TG 16:0_33:1

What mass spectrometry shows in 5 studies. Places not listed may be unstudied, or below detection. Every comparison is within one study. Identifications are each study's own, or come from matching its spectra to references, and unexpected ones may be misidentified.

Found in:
blood plasma (Homo sapiens) [2 studies]
blood serum (Homo sapiens) [1 study]
breast cancer cell lines (Homo sapiens) [1 study]
EO771 cells (Mus musculus) [1 study]